**Fecal anionic metabolites in mouse DSS colitis with and without a D-lactate-free probiotic**

Mice drank 2% dextran sulfate sodium (DSS), which damages the colonic epithelium and causes colitis resembling ulcerative colitis, for 5 days, followed by 5 days of plain water. Two groups also received a daily oral cocktail of Lactobacillus rhamnosus GG and three Bifidobacterium strains that do not produce D-lactate, either from the start (preventive) or from day 5 (therapeutic). Untreated mice served as controls, and feces from all groups were taken on day 10 and profiled by targeted negative-mode HILIC mass spectrometry.

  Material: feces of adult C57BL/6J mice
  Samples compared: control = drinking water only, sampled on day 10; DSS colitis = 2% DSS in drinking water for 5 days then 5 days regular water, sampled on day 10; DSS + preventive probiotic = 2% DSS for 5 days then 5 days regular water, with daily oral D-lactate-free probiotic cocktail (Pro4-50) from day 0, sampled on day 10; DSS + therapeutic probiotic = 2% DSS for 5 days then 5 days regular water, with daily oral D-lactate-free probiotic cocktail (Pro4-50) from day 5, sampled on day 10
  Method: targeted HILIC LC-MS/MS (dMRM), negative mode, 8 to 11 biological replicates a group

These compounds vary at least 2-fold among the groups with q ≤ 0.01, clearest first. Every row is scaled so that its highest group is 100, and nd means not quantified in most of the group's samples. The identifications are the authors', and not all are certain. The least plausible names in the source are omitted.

Quinic acid: control = 8, DSS colitis = 100, DSS + preventive probiotic = 3, DSS + therapeutic probiotic = 8; Hydroquinone: control = 100, DSS colitis = 7, DSS + preventive probiotic = 50, DSS + therapeutic probiotic = 63; Suberic acid: control = 100, DSS colitis = 18, DSS + preventive probiotic = 82, DSS + therapeutic probiotic = 72; FAD: control = 78, DSS colitis = 15, DSS + preventive probiotic = 100, DSS + therapeutic probiotic = 96; Pyridoxal: control = 79, DSS colitis = 26, DSS + preventive probiotic = 94, DSS + therapeutic probiotic = 100; Aspartic acid: control = 21, DSS colitis = 100, DSS + preventive probiotic = 59, DSS + therapeutic probiotic = 62; N-Acetylproline: control = 100, DSS colitis = 11, DSS + preventive probiotic = 18, DSS + therapeutic probiotic = 23; Gluconic acid: control = 32, DSS colitis = 100, DSS + preventive probiotic = 23, DSS + therapeutic probiotic = 18; Inosine: control = 4, DSS colitis = 64, DSS + preventive probiotic = 63, DSS + therapeutic probiotic = 100; Cysteic acid: control = 71, DSS colitis = 25, DSS + preventive probiotic = 92, DSS + therapeutic probiotic = 100; Threonine: control = 30, DSS colitis = 100, DSS + preventive probiotic = 44, DSS + therapeutic probiotic = 39; dTMP: control = 77, DSS colitis = 30, DSS + preventive probiotic = 100, DSS + therapeutic probiotic = 89; Uracil: control = 82, DSS colitis = 35, DSS + preventive probiotic = 85, DSS + therapeutic probiotic = 100; 3-Hydroxyphenylacetic acid: control = 43, DSS colitis = 16, DSS + preventive probiotic = 100, DSS + therapeutic probiotic = 53; Pyridoxine: control = 95, DSS colitis = 32, DSS + preventive probiotic = 100, DSS + therapeutic probiotic = 95; Lactic acid: control = 50, DSS colitis = 100, DSS + preventive probiotic = 29, DSS + therapeutic probiotic = 29; Cytidine: control = 17, DSS colitis = 100, DSS + preventive probiotic = 65, DSS + therapeutic probiotic = 66; Xanthine: control = 41, DSS colitis = 42, DSS + preventive probiotic = 89, DSS + therapeutic probiotic = 100; 3-Hydroxybutyric acid: control = 100, DSS colitis = 55, DSS + preventive probiotic = 32, DSS + therapeutic probiotic = 35; Mandelic acid: control = 100, DSS colitis = 21, DSS + preventive probiotic = 82, DSS + therapeutic probiotic = 84; 2-Hydroxybutyric acid: control = 48, DSS colitis = 100, DSS + preventive probiotic = 43, DSS + therapeutic probiotic = 53; Mevalonic acid: control = 100, DSS colitis = 50, DSS + preventive probiotic = 33, DSS + therapeutic probiotic = 34; N-Acetylleucine: control = 32, DSS colitis = 100, DSS + preventive probiotic = 43, DSS + therapeutic probiotic = 35; 2-Oxoglutaric acid: control = 100, DSS colitis = 56, DSS + preventive probiotic = 57, DSS + therapeutic probiotic = 44.

Quinic, gluconic and lactic acids, threonine and aspartic acid peak in mice that received DSS alone. Pyridoxal, FAD, dTMP and uracil are lowest in that group. The two probiotic groups sit closer to the controls. Lactate here is the D and L forms together.